Small-molecule composition of human newborn meconium (1 to 274 of 548)

Meconium is the first stool a newborn passes. It builds up in the fetal gut from about the sixteenth week of gestation and consists of swallowed amniotic fluid, shed skin and gut cells, vernix, lanugo hair and excreted fetal metabolites. Here it was collected within a day of birth from infants in a Canadian birth cohort. It was profiled with an untargeted platform that matches compounds to a library of authenticated standards.

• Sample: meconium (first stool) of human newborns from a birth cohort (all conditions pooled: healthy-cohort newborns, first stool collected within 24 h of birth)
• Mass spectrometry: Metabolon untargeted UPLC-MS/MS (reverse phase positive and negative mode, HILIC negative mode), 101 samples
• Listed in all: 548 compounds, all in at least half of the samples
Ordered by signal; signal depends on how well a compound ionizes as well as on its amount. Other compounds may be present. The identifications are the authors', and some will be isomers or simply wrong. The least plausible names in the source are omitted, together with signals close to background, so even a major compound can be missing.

metabolite,seen_in
Palmitic acid,101/101
Stearic acid,101/101
Glucuronic acid,101/101
Oleic acid or Vaccenic acid,101/101
Lyxonic acid,101/101
2-O-Methylascorbic acid,101/101
N-Acetylneuraminic acid,101/101
Uric acid,101/101
Choline,101/101
Taurocholenate sulfate (tentative),101/101
Gulonic acid (tentative),101/101
Cer 18:1;O2/16:0,101/101
Mannitol or Sorbitol,101/101
N-Acetylglucosamine or N-Acetylgalactosamine,101/101
Arabonic acid or Xylonic acid,101/101
18-Methylnonadecanoic acid,96/101
Creatine,101/101
Taurochenodeoxycholic acid 3-sulfate,101/101
Cholesterol,101/101
Ribonic acid,100/101
Gluconic acid,99/101
Arachidonic acid,101/101
Taurohyocholic acid (tentative),100/101
Arachidic acid,85/101
"5alpha-Pregnane-3beta,20alpha-diol disulfate",101/101
Lysine,101/101
Arginine,101/101
Myristic acid,101/101
Linoleic acid,101/101
Glutamic acid,101/101
Leucine,101/101
Pentadecanoic acid,99/101
Quinic acid,101/101
Carnitine,101/101
Palmitoleic acid,101/101
PC 16:0_16:0,101/101
Citric acid,101/101
Histidine,101/101
Sphingosine,101/101
Androstenediol disulfate,101/101
FA 22:1,101/101
LPC 16:0,101/101
Taurodeoxycholic acid,100/101
Fructoselysine,101/101
5alpha-Pregnane-diol disulfate,99/101
Cer 18:0;O2/16:0,101/101
N-Acetylisoputreanine,101/101
Mannonic acid (tentative),101/101
Ascorbic acid 2-sulfate,101/101
21-Hydroxypregnenolone disulfate,101/101
FA 20:1,101/101
Taurolithocholic acid 3-sulfate,101/101
Lactic acid,101/101
Phenylalanine,101/101
Isoleucine,101/101
Aspartic acid,101/101
21-Hydroxypregnanolone disulfate,98/101
Galactonic acid,101/101
"5alpha-Pregnane-3beta,20beta-diol monosulfate",99/101
Valine,101/101
FA 20:3,101/101
Phenylacetylglutamine,101/101
Glycocholic acid,100/101
Serine,101/101
Nonadecanoic acid,100/101
beta-Citrylglutamic acid,101/101
Cer 18:1;O2/18:0 (tentative),101/101
2-Hydroxynervonic acid (tentative),101/101
Erythronic acid (tentative),101/101
Proline,101/101
Taurodeoxycholic acid 3-sulfate,100/101
Cer 38:1;O2 (tentative),101/101
Pregnenetriol disulfate (tentative),101/101
2-Hydroxypalmitic acid,101/101
Docosahexaenoic acid,101/101
Threonine,101/101
Orotidine,101/101
Stearoyl ethanolamide,101/101
gamma-Carboxyglutamic acid,101/101
myo-Inositol,101/101
Alanine,101/101
Estriol 3-sulfate,97/101
1-Methylnicotinamide,101/101
Creatinine,101/101
Glycodeoxycholic acid 3-sulfate,97/101
Glutamine,101/101
MG 16:0,100/101
Allantoin,101/101
21-Hydroxypregnanolone monosulfate,99/101
Glycerophosphocholine,100/101
Tartaric acid,101/101
Glycochenodeoxycholic acid 3-sulfate,99/101
Phenylacetylglutamic acid,99/101
Glucose,101/101
Asparagine,101/101
Sphinganine,101/101
3-Methylglutarylcarnitine,101/101
CAR 5:0;DC,100/101
alpha-Tocopherol,101/101
FA 20:2,101/101
Sulfolithocholylglycine (tentative),100/101
Aconitic acid,101/101
Betaine,98/101
Threonic acid,101/101
Cer 18:0;O2/18:0 (tentative),101/101
FA 17:1,101/101
16alpha-Hydroxy-DHEA 3-sulfate,101/101
Ornithine,101/101
Tauroursodeoxycholic acid,95/101
"N2,N2-Dimethylguanosine",101/101
SM 34:1;O2,101/101
Tauro-alpha-muricholic acid,99/101
Quinolinic acid,101/101
Tryptophan,101/101
epsilon-(gamma-Glutamyl)lysine,101/101
Tyrosine,101/101
Sphingadienine,101/101
Palmitoylethanolamide,101/101
1-Methylguanosine,101/101
Androstenediol monosulfate,100/101
2-Hydroxystearic acid,100/101
2-Oxoglutaric acid,101/101
Cer 32:1;O2 (tentative),101/101
Glycocholenic acid sulfate (tentative),101/101
PC 16:0_18:1,101/101
Glyceric acid,101/101
Cer 18:2;O2/16:0 (tentative),101/101
LPS 18:0 (tentative),101/101
25-Hydroxycholesterol sulfate,101/101
Glycohyocholic acid,100/101
Succinylcarnitine,101/101
CAR 2:0,101/101
Pregnenolone sulfate,98/101
Tauroursodeoxycholic acid sulfate,87/101
C-Glycosyltryptophan,101/101
LPI 18:0,100/101
Cer 18:1;O2/16:0;OH,101/101
HexCer 18:1;O2/24:1;OH (tentative),101/101
Tauromuricholic acid,87/101
Pentonic acid (tentative),96/101
Cer 18:2;O2/22:0 (tentative),98/101
ADMA or SDMA,101/101
FA 19:1,101/101
Estriol 16-glucuronide,98/101
3-Hydroxy-3-methylglutaric acid,101/101
4-Pyridoxic acid,96/101
Urea,101/101
HexCer 18:1;O2/16:0,101/101
Dehydrophytosphingosine (tentative),101/101
Cer 18:1;O2/18:1 (tentative),101/101
Galacturonic acid,96/101
Pregnenediol sulfate (tentative),100/101
Sulfate (tentative),101/101
Pyruvic acid,101/101
Glycine,101/101
N6-Carbamoylthreonyladenosine,101/101
Lauric acid,101/101
Phytosphingosine,101/101
LPC 18:0,101/101
Urocanic acid,101/101
FA 22:4,100/101
MG 18:1,100/101
Mannose,100/101
Succinyladenosine,100/101
SPH 17:1;O2,101/101
PC 14:0_16:0,98/101
N-Acetylhistidine,101/101
"N6,N6,N6-Trimethyllysine",101/101
Phosphate,101/101
alpha-CEHC sulfate,100/101
Citrulline,101/101
Cer 18:0;O3/16:0,101/101
Deoxycholic acid 3-sulfate,96/101
FA 22:2,101/101
CAR 4:0,101/101
Malic acid,101/101
Succinoyltaurine,101/101
2-Hydroxyadipic acid,99/101
Hercynine (tentative),101/101
"1,7-Dimethyluric acid",101/101
Tartronic acid,101/101
CAR 6:0;DC,100/101
Galactosylhydroxylysine,101/101
Methionine,101/101
"5alpha-Pregnane-3beta,20alpha-diol monosulfate",100/101
7-Methylguanine,101/101
7-Methyluric acid,100/101
LPI 16:0,101/101
SM 18:1;O2/24:1 or SM 18:2;O2/24:0 (tentative),101/101
SM 18:1;O2/22:0 (tentative),100/101
SM 18:1;O2/24:0,100/101
Pyroglutamic acid,101/101
Erythrose,95/101
Cer 40:2;O2 (tentative),95/101
Chenodeoxycholic acid sulfate,99/101
Fucose,100/101
N-Acetyltaurine,101/101
FA 14:1,99/101
Dehydroepiandrosterone sulfate,99/101
Arabitol or Xylitol,101/101
N-Acetylserine,101/101
CAR 16:0,101/101
Cholest-4-en-3-one,101/101
SM 18:0;O2/16:0 (tentative),101/101
2-Methylcitric acid or Homocitric acid,101/101
Nicotinamide riboside,100/101
3-Hydroxymargaric acid,99/101
2-Keto-3-deoxygluconic acid,100/101
PC 16:0_18:0,98/101
Cerebronic acid (tentative),101/101
Oleoyl ethanolamide,101/101
FA 18:3,100/101
PC 16:0_16:1 (tentative),101/101
Cortisol 21-sulfate,91/101
Deoxycholic acid 12-sulfate (tentative),99/101
Hydroxytrimethyllysine (tentative),101/101
N-Acetyl-1-methylhistidine (tentative),94/101
SPB 16:1;O2 (tentative),101/101
CAR 4:0;DC,98/101
CAR 8:0;DC,100/101
LPG 16:0 (tentative),98/101
1-Methyluric acid,93/101
Caprylic acid,101/101
Formiminoglutamic acid,100/101
SPB 20:1;O2 (tentative),101/101
LPC 16:0 (tentative),96/101
Xylose,98/101
Kynurenic acid,101/101
Hypoxanthine,101/101
N-Acetylaspartic acid,101/101
gamma-Tocopherol or beta-Tocopherol,101/101
Glycocholic acid sulfate,95/101
Pro-Hyp,100/101
CAR 3:0,100/101
CAR 14:1 (tentative),88/101
SM 38:1;O2 (tentative),101/101
EPA,99/101
LPC 18:1,101/101
PC 16:0_18:2,101/101
Citraconic acid or Glutaconic acid,101/101
Methionine sulfoxide,101/101
Behenic acid (tentative),92/101
N-Acetyl-3-methylhistidine (tentative),96/101
17alpha-Hydroxypregnenolone 3-sulfate,94/101
Methyl phosphate,101/101
Behenoyl ethanolamide (tentative),101/101
2-Hydroxybutyric acid or 2-Hydroxyisobutyric acid,101/101
N-Acetylthreonine,101/101
Estriol,80/101
N-Acetylglutamic acid,101/101
CAR 12:0,82/101
SM 18:1;O2/23:0 (tentative),99/101
Inosine,101/101
Succinic acid,101/101
Glycoursodeoxycholic acid sulfate,87/101
3-Hydroxyadipic acid,94/101
3-(3-Amino-3-carboxypropyl)uridine (tentative),101/101
6'-Sialyl-N-acetyllactosamine,99/101
PC 18:0_18:1,100/101
"2,3-Dihydroxybutyric acid",91/101
"3,4-Dihydroxybutyric acid",90/101
1-Methylinosine,101/101
Lidocaine,67/101
Ferulylglycine,92/101
Taurochenodeoxycholic acid,79/101
CAR 16:1 (tentative),93/101
Pantothenic acid,101/101
SM 18:1;O2/18:0,101/101
Arabinose,90/101
FA 16:2,98/101
CAR 15:0 (tentative),97/101
"cis-3,4-Methyleneheptanoylcarnitine",100/101
Cortisone 21-sulfate,91/101
5-Aminovaleric acid betaine,101/101

Long-chain saturated fatty acids, palmitic and stearic acid above all, rank highest, and a branched-chain fatty acid (18-methylnonadecanoic acid) also ranks high, consistent with swallowed vernix and skin lipids. Sulfated, mainly taurine-conjugated bile acids and sulfated pregnane and androstane steroids are prominent; sulfation is a major route for handling bile acids and steroids before birth. Sugar acids such as glucuronic, gulonic and lyxonic acid, sialic acid and N-acetylhexosamines also rank high.